# Polyphenols in not-from-concentrate orange juice compared with a sugar-sweetened orange-flavoured beverage

Two commercial drinks were compared by untargeted reversed-phase LC-MS in positive ion mode. One was a 100% not-from-concentrate orange juice, a minimally processed product. The other was an ultra-processed, sugar-sweetened fruity beverage labelled as containing at least 10% orange juice. Each drink was filtered and analysed as repeated aliquots, so the comparison describes these two particular products rather than product categories in general.

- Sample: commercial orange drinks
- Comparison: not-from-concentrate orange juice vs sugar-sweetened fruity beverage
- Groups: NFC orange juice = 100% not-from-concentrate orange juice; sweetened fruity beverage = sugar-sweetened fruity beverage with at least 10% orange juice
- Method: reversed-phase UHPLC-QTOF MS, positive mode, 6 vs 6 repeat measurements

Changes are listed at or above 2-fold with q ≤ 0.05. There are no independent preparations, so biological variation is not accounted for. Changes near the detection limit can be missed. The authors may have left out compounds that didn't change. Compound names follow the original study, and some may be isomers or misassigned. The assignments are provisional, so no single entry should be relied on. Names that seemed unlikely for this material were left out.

Of 6 compounds tested, 6 were higher and none lower in “NFC orange juice” than in “sweetened fruity beverage”.

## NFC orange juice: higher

| name | fold change | same direction in |
| --- | --- | --- |
| 3-O-Feruloylquinic acid | 27× | 6/6 |
| Narirutin | 6.6× | 6/6 |
| Hesperidin | 5.8× | 6/6 |
| Vicenin 2 | 4.9× | 6/6 |
| Ferulic acid | 4× | 6/6 |
| Naringenin | 3.3× | 6/6 |

All the compounds listed are higher in the not-from-concentrate juice. They are characteristic orange polyphenols: the flavanone glycosides hesperidin and narirutin, the aglycone naringenin, the flavone C-glycoside vicenin 2, and the hydroxycinnamates ferulic acid and 3-O-feruloylquinic acid. This fits the much lower share of real orange juice in the sweetened beverage. The compounds named were chosen from features that already differed between the drinks, so the list is not a general survey of juice composition.